NMN

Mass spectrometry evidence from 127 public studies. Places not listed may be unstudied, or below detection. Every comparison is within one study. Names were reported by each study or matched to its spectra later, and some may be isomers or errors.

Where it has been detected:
- liver (Mus musculus) | 6 studies
- heart (Mus musculus) | 4 studies
- cultured cells (Saccharomyces cerevisiae) | 4 studies
- brain (Mus musculus) | 3 studies
- head (Drosophila melanogaster) | 2 studies
- cecal contents (Gallus gallus) | 2 studies
- HEK293 cells (Homo sapiens) | 2 studies
- breast milk (Homo sapiens) | 2 studies
- urine (Homo sapiens) | 2 studies
- feces (Mus musculus) | 2 studies
- tumor-associated macrophages (Mus musculus) | 2 studies
- gastrocnemius muscle (Mus musculus) | 2 studies
- blood serum (Mus musculus) | 2 studies
- cecal contents (Mus musculus) | 2 studies
- bone marrow-derived macrophages (Mus musculus) | 2 studies
- salivary gland (Aedes aegypti) | 1 study
- leaf (Amaranthus caudatus) | 1 study
- leaf (Amaranthus cruentus) | 1 study
- leaf (Amaranthus hypochondriacus) | 1 study
- hindgut (Apis mellifera) | 1 study
- mycelium (Aspergillus fumigatus) | 1 study
- taproot (Beta vulgaris) | 1 study
- whole larva (Bombyx mori) | 1 study
- liver (Bos grunniens) | 1 study
- jejunum (Bos grunniens) | 1 study
- jejunum (Bos grunniens with Escherichia coli) | 1 study
- jejunum (Bos grunniens with Escherichia coli with Pediococcus pentosaceus) | 1 study
- liver (Bos taurus) | 1 study
- milk (Bos taurus) | 1 study
- milk (Bubalus bubalis) | 1 study
- milk (Camelus bactrianus) | 1 study
- ovary (Capra hircus) | 1 study
- cultured cells (Chlorella sp.) | 1 study
- cultured cells (Chromochloris zofingiensis) | 1 study
- intestinal contents (Cyprinus carpio) | 1 study
- mycelium (Cytospora chrysosperma) | 1 study
- whole body (Drosophila melanogaster) | 1 study
- liver (Eleutheronema tetradactylum) | 1 study
- cultured cells (Enterococcus faecalis) | 1 study
- milk (Equus asinus) | 1 study
- milk (Equus caballus) | 1 study
- cultured cells (Euglena gracilis) | 1 study
- lung (Gallus gallus) | 1 study
- lung (Gallus gallus with Avian orthoavulavirus 1) | 1 study
- feces (Gallus gallus) | 1 study
- liver (Gallus gallus) | 1 study
- subcutaneous adipose tissue (Gallus gallus domesticus) | 1 study
- leaf (Ginkgo biloba) | 1 study
- fibroblasts (Homo sapiens) | 1 study
- H1792 cells (Homo sapiens) | 1 study
- colostrum (Homo sapiens) | 1 study
- HK-2 cells (Homo sapiens) | 1 study
- HepG2 cells (Homo sapiens) | 1 study
- diabetic foot ulcer (Homo sapiens with Staphylococcus aureus) | 1 study
- AGS cells (Homo sapiens) | 1 study
- skin fibroblasts (Homo sapiens) | 1 study
- glioma cells (Homo sapiens) | 1 study
- pluripotent stem cells (Homo sapiens) | 1 study
- definitive endoderm (Homo sapiens) | 1 study
- podocytes (Homo sapiens) | 1 study
- PC-3M cells (Homo sapiens) | 1 study
- skin (Homo sapiens) | 1 study
- HEK293T cells (Homo sapiens) | 1 study
- patient-derived xenograft tumor (Homo sapiens with Mus musculus) | 1 study
- breast tumor (Homo sapiens) | 1 study
- MIA PaCa-2 cells (Homo sapiens) | 1 study
- SCC13 cells (Homo sapiens) | 1 study
- MCF-7 cells (Homo sapiens) | 1 study
- MDA-MB-231 cells (Homo sapiens) | 1 study
- NCI-H295R cells (Homo sapiens) | 1 study
- milk (Homo sapiens) | 1 study
- glioblastoma xenograft (Homo sapiens with Mus musculus) | 1 study
- ascending aorta (Homo sapiens) | 1 study
- THP-1 cells (Homo sapiens) | 1 study
- pancreas (Homo sapiens) | 1 study
- Panc 10.05 cells (Homo sapiens) | 1 study
- ISE6 cells (Ixodes scapularis) | 1 study
- ISE6 cells (Ixodes scapularis with Anaplasma phagocytophilum) | 1 study
- ISE6 cells (Ixodes scapularis with Borrelia burgdorferi) | 1 study
- ISE6 cells (Ixodes scapularis with Rickettsia buchneri) | 1 study
- cultured cells (Komagataella phaffii) | 1 study
- forewing (Lycorma delicatula) | 1 study
- seed (Medicago truncatula) | 1 study
- sperm (Mus musculus) | 1 study
- B16 cells (Mus musculus) | 1 study
- liver tumor (Mus musculus) | 1 study
- J2 macrophages (Mus musculus) | 1 study
- J2 macrophages (Mus musculus with Cowpox virus) | 1 study
- NIH-3T3 cells (Mus musculus) | 1 study
- lens fiber cells (Mus musculus) | 1 study
- skeletal muscle (Mus musculus) | 1 study
- visceral white adipose tissue (Mus musculus) | 1 study
- placenta (Mus musculus) | 1 study
- fetal serum (Mus musculus) | 1 study
- cerebral cortex (Mus musculus) | 1 study
- quadriceps muscle (Mus musculus) | 1 study
- embryonic fibroblasts (Mus musculus) | 1 study
- striatum (Mus musculus) | 1 study
- bone marrow stromal cells (Mus musculus) | 1 study
- kidney (Mus musculus) | 1 study
- longissimus dorsi muscle (Oryctolagus cuniculus) | 1 study
- abdominal aorta (Oryctolagus cuniculus) | 1 study
- longissimus dorsi muscle (Ovis aries) | 1 study
- rhizome (Paris fargesii) | 1 study
- rhizome (Paris forrestii) | 1 study
- rhizome (Paris polyphylla var. yunnanensis) | 1 study
- mycelium (Penicillium italicum) | 1 study
- mycelium (Pholiota adiposa) | 1 study
- cultured cells (Prochlorococcus marinus) | 1 study
- kidney (Rattus norvegicus) | 1 study
- INS-1 cells (Rattus norvegicus) | 1 study
- liver (Rattus norvegicus) | 1 study
- CTX TNA2 cells (Rattus norvegicus) | 1 study
- NRK-49F cells (Rattus norvegicus) | 1 study
- cultured cells (Salmonella enterica) | 1 study
- cultured cells (Streptococcus pneumoniae) | 1 study
- cultured cells (Streptomyces virginiae) | 1 study
- heart (Sus scrofa) | 1 study
- cultured cells (Synechococcus sp.) | 1 study
- feces (Taeniopygia guttata) | 1 study
- fruiting body (Tremella fuciformis) | 1 study
- cultured cells (Trichosporon asahii) | 1 study
- mycelium (Verticillium dahliae) | 1 study
- leaf (Vitis vinifera) | 1 study
- compost (microbial community with Agaricus bisporus) | 1 study
- supragingival dental plaque (microbial community with Homo sapiens) | 1 study

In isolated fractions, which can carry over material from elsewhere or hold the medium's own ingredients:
- cultured cells, culture medium (Akkermansia muciniphila) | 1 study
- cultured cells, extracellular vesicles (Alicyclobacillus acidoterrestris) | 1 study
- cultured cells, culture medium (Aspergillus fumigatus) | 1 study
- cultured cells, culture medium (Enterococcus faecium) | 1 study
- Ect1/E6E7 cells, culture medium (Homo sapiens with Gardnerella vaginalis) | 1 study
- End1/E6E7 cells, culture medium (Homo sapiens with Gardnerella vaginalis) | 1 study
- VK2/E6E7 cells, culture medium (Homo sapiens with Gardnerella vaginalis) | 1 study
- cultured cells, culture medium (Lacticaseibacillus rhamnosus) | 1 study

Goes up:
- intraperitoneal nicotinamide riboside (500 mg/kg daily, 6 days) vs PBS, in heart of male C57BL/6J mice: 2-fold (n=6)
- cowpox virus infection (MOI 0.5, 24 h) vs uninfected, in immortalized mouse J2 macrophages: 1.6-fold (n=6)
- CcPmk1 deletion vs wild type, in mycelium of Cytospora chrysosperma strain CFCC 89981 grown 2 days in potato dextrose broth with sterilized poplar branches: 3.3-fold (n=5)
- Hi-MYC vs wild type, both on control diet, in dorsolateral prostate lobes of 24-week-old FVB mice: quantified only in Hi-MYC control diet (n=6)
- Hi-MYC vs wild type, both on high-fat diet, in dorsolateral prostate lobes of 24-week-old FVB mice: quantified only in Hi-MYC high-fat diet (n=6)
- germ cell-specific Cpt1b knockout vs control, in spermatozoa from the cauda epididymis of 8-week-old male mice: 4.1-fold (n=10)

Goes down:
- calorie restriction (fasted overnight) vs ad libitum feeding (not fasted), in blood serum of 87-week-old female C57BL/6J mice: 2.3-fold (n=8)
- stroke ipsilateral vs sham, 8 weeks, in brain tissue (cortex, hippocampus and thalamus) of male C57BL/6J mice: 1.7-fold (n=6)
- fluconazole-resistant vs fluconazole-sensitive strain, both untreated, in Trichosporon asahii yeast cells cultured in YPD medium: 2.2-fold (n=6)
- unilateral ureteral obstruction (14 days) vs sham, Insig1 flox/flox controls, in left kidneys of male C57BL/6J mice: 6.9-fold (n=5)
- unilateral ureteral obstruction (14 days) vs sham, proximal tubule Insig1 knockout, in left kidneys of male C57BL/6J mice: 19-fold (n=5)
- cultivar Hopi Red Dye vs Golden Giant, in leaves of 2-month-old greenhouse-grown Amaranthus cruentus plants: 17-fold (n=3)
- esca scorched leaves vs healthy vines, in leaves of field-grown Vitis vinifera 'Malvasia Fina' vines: 2-fold (n=6)
- esca scorched vs chlorotic leaves, in leaves of field-grown Vitis vinifera 'Malvasia Fina' vines: 1.8-fold (n=6)
- cigarette smoke vs filtered air, 6 months, in lung of female ApoE-/- mice: 2-fold (n=9)
- 2 months old vs newborn, in ovaries of female Jining Gray goats: 3.1-fold (n=5)
- KMT9α siRNA knockdown vs control siRNA (72 h), in human PC-3M prostate cancer cells: 6.3-fold (n=6)
- acute wound edge day 1 vs unwounded skin, in skin biopsies from the lower leg of older human adults: 6.3-fold (n=13)
- acute wound edge day 7 vs unwounded skin, in skin biopsies from the lower leg of older human adults: 8.3-fold (n=13)
- chronic venous ulcer edge vs unwounded skin, in skin biopsies from the lower leg of older human adults: 15-fold (n=9)
- 40 d storage at 5 °C vs at harvest, in taproots of greenhouse-grown sugarbeet (Beta vulgaris) plants: 1.9-fold (n=6)
- 120 d storage at 5 °C vs at harvest, in taproots of greenhouse-grown sugarbeet (Beta vulgaris) plants: 1.7-fold (n=6)
- 40 d storage at 12 °C vs at harvest, in taproots of greenhouse-grown sugarbeet (Beta vulgaris) plants: 2.3-fold (n=6)
- 120 d storage at 12 °C vs at harvest, in taproots of greenhouse-grown sugarbeet (Beta vulgaris) plants: 2.8-fold (n=6)
- storage at 12 °C vs 5 °C, both for 120 d, in taproots of greenhouse-grown sugarbeet (Beta vulgaris) plants: 1.5-fold (n=6)